## Threonic acid (entries 1 to 170 of 341)

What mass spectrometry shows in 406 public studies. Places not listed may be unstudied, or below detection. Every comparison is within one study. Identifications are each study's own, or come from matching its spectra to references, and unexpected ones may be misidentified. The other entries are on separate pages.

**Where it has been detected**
blood plasma (Homo sapiens)	39 studies
blood serum (Homo sapiens)	35 studies
blood serum (Mus musculus)	31 studies
feces (Mus musculus)	19 studies
feces (Homo sapiens)	18 studies
liver (Mus musculus)	14 studies
urine (Homo sapiens)	12 studies
blood plasma (Mus musculus)	12 studies
blood serum (Rattus norvegicus)	7 studies
leaf (Arabidopsis thaliana)	6 studies
brain (Mus musculus)	6 studies
blood plasma (Bos taurus)	4 studies
cecal contents (Gallus gallus)	4 studies
colon contents (Mus musculus)	4 studies
cecal contents (Mus musculus)	4 studies
leaf (Nicotiana tabacum)	4 studies
blood plasma (Rattus norvegicus)	4 studies
feces (Rattus norvegicus)	4 studies
root (Arabidopsis thaliana)	3 studies
leaf (Camellia sinensis)	3 studies
saliva (Homo sapiens)	3 studies
breast milk (Homo sapiens)	3 studies
gastrocnemius muscle (Mus musculus)	3 studies
tuber (Solanum tuberosum)	3 studies
blood serum (Sus scrofa)	3 studies
blood plasma (Sus scrofa)	3 studies
leaf (Arabidopsis thaliana with Pseudomonas syringae)	2 studies
shoot (Arabidopsis thaliana)	2 studies
seed (Arabidopsis thaliana)	2 studies
blood plasma (Canis lupus familiaris)	2 studies
blood serum (Capra hircus)	2 studies
head (Drosophila melanogaster)	2 studies
blood serum (Gallus gallus)	2 studies
root (Glycine max)	2 studies
shoot (Lotus japonicus)	2 studies
root (Medicago sativa)	2 studies
placenta (Mus musculus)	2 studies
heart (Mus musculus)	2 studies
stomach (Mus musculus)	2 studies
colon (Mus musculus)	2 studies
quadriceps muscle (Mus musculus)	2 studies
grain (Oryza sativa)	2 studies
blood serum (Ovis aries)	2 studies
cecal content (Rattus norvegicus)	2 studies
kidney (Rattus norvegicus)	2 studies
urine (Rattus norvegicus)	2 studies
leaf (Vitis vinifera)	2 studies
intestinal contents (Acrossocheilus fasciatus)	1 study
leaf (Agave americana)	1 study
cultured cells (Alexandrium sp.)	1 study
leaf (Amaranthus caudatus)	1 study
seed (Amaranthus caudatus)	1 study
leaf (Amaranthus cruentus)	1 study
seed (Amaranthus cruentus)	1 study
leaf (Amaranthus hypochondriacus)	1 study
seed (Amaranthus hypochondriacus)	1 study
cultured cells (Amphidinium sp.)	1 study
hindgut (Apis mellifera)	1 study
leaf (Arabidopsis thaliana with Botrytis cinerea)	1 study
seedling (Arabidopsis thaliana)	1 study
aerial parts (Arabidopsis thaliana)	1 study
leaf (Avena sativa)	1 study
grain (Avena sativa)	1 study
taproot (Beta vulgaris)	1 study
midgut (Bombyx mori)	1 study
whole organism (Bombyx mori)	1 study
blood serum (Bos taurus)	1 study
jejunal contents (Bos taurus)	1 study
feces (Bos taurus)	1 study
mammary gland (Bos taurus)	1 study
milk (Bos taurus)	1 study
leaf (Bougainvillea spectabilis)	1 study
guard cells (Brassica napus)	1 study
leaf (Camelina sativa)	1 study
tea infusion (Camellia sinensis)	1 study
blood serum (Canis lupus familiaris)	1 study
blood plasma (Capra hircus)	1 study
feces (Capra hircus)	1 study
ovary (Capra hircus)	1 study
uterus (Capra hircus)	1 study
cultured cells (Chaetoceros sp.)	1 study
leaf (Chimonobambusa quadrangularis)	1 study
cultured cells (Chlamydomonas reinhardtii)	1 study
cultured cells (Chlorella)	1 study
fruit pith (Citrus reticulata)	1 study
pistil (Clematis)	1 study
root (Cucurbita pepo)	1 study
intestinal contents (Cyprinus carpio)	1 study
larva (Danio rerio)	1 study
cultured cells (Ditylum sp.)	1 study
whole body (Drosophila melanogaster)	1 study
cultured cells (Dunaliella sp.)	1 study
cultured cells (Emiliania huxleyi)	1 study
leaf (Epimedium brevicornu)	1 study
leaf (Epimedium brevicornu with Aspergillus cristatus)	1 study
blood plasma (Equus caballus)	1 study
blood serum (Felis catus)	1 study
feces (Felis catus)	1 study
fruit (Fragaria x ananassa)	1 study
fruit (Fragaria × ananassa)	1 study
intestinal contents (Gallus gallus)	1 study
leaf (Ginkgo biloba)	1 study
seed (Glycine max)	1 study
tempeh (Glycine max with Rhizopus sp.)	1 study
leaf (Glycine soja)	1 study
root (Glycine soja)	1 study
HEK293 cells (Homo sapiens)	1 study
liver (Homo sapiens)	1 study
HCCLM3 cells (Homo sapiens)	1 study
carotid atherosclerotic plaque (Homo sapiens)	1 study
colostrum (Homo sapiens)	1 study
cerebrospinal fluid (Homo sapiens)	1 study
thrombus (Homo sapiens)	1 study
tear fluid (Homo sapiens)	1 study
seminal plasma (Homo sapiens)	1 study
kidney (Homo sapiens)	1 study
vitreous humor (Homo sapiens)	1 study
bronchial epithelial lining fluid (Homo sapiens)	1 study
nasal lavage fluid (Homo sapiens)	1 study
sputum (Homo sapiens)	1 study
Ramos cells (Homo sapiens)	1 study
B cells (Homo sapiens)	1 study
B cells (Homo sapiens with Human gammaherpesvirus 4)	1 study
PC-3M cells (Homo sapiens)	1 study
skin (Homo sapiens)	1 study
patient-derived xenograft tumor (Homo sapiens with Mus musculus)	1 study
breast tumor (Homo sapiens)	1 study
meconium (Homo sapiens)	1 study
leukocytes (Homo sapiens)	1 study
HepaRG cells (Homo sapiens)	1 study
MCF-7 cells (Homo sapiens)	1 study
MDA-MB-231 cells (Homo sapiens)	1 study
glioblastoma xenograft (Homo sapiens with Mus musculus)	1 study
neuroepithelial stem cells (Homo sapiens)	1 study
H9 embryonic stem cells (Homo sapiens)	1 study
follicular fluid (Homo sapiens)	1 study
pancreas (Homo sapiens)	1 study
Panc 10.05 cells (Homo sapiens)	1 study
leaf (Hordeum vulgare)	1 study
ISE6 cells (Ixodes scapularis)	1 study
ISE6 cells (Ixodes scapularis with Anaplasma phagocytophilum)	1 study
ISE6 cells (Ixodes scapularis with Borrelia burgdorferi)	1 study
ISE6 cells (Ixodes scapularis with Rickettsia buchneri)	1 study
shoot (Lotus burttii)	1 study
shoot (Lotus corniculatus)	1 study
shoot (Lotus creticus)	1 study
shoot (Lotus filicaulis)	1 study
shoot (Lotus tenuis)	1 study
shoot (Lotus uliginosus)	1 study
bud (Lycium barbarum)	1 study
colon (Macaca fascicularis)	1 study
fruit flesh (Malus domestica)	1 study
leaf (Medicago sativa)	1 study
seed (Medicago truncatula)	1 study
root (Monochasma savatieri)	1 study
duodenal contents (Mus musculus)	1 study
jejunal contents (Mus musculus)	1 study
ileal contents (Mus musculus)	1 study
feces (Mus musculus with Romboutsia ilealis)	1 study
brown adipocytes (Mus musculus)	1 study
bone marrow-derived macrophages (Mus musculus)	1 study
hepatocellular carcinoma (Mus musculus)	1 study
feces (Mus musculus with Rhizopus microsporus)	1 study
Kupffer cells (Mus musculus)	1 study
lung (Mus musculus)	1 study
intestinal contents (Mus musculus)	1 study
intestinal contents (Mus musculus with Escherichia coli)	1 study
lens (Mus musculus)	1 study
lens fiber cells (Mus musculus)	1 study
epididymal white adipose tissue (Mus musculus)	1 study